# Metabolites in thalli of the liverwort Reboulia hemisphaerica from biological soil crust

Reboulia hemisphaerica is a widespread thalloid liverwort of the family Aytoniaceae. Thalli were taken from soil crust in the field in southern Sweden, washed, frozen and extracted with aqueous methanol for untargeted negative-mode LC-MS. Compounds were named by automated interpretation of fragment spectra.

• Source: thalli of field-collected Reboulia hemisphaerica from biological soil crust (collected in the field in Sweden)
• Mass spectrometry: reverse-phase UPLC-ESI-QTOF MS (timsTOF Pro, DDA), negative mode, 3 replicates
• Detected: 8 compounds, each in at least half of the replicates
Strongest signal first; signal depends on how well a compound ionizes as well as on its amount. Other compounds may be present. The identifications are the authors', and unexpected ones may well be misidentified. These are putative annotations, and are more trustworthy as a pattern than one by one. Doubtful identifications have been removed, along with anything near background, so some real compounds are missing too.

Isoplagiochin D; Asparagine; Malic acid; Glutamine; LPE 20:4; FA 18:1; LPE 18:0; Riboflavin.

A bisbibenzyl annotated as isoplagiochin D is the strongest signal; this macrocyclic class is characteristic of liverworts, although the exact isomer is uncertain from automated annotation. Asparagine, malic acid and glutamine follow.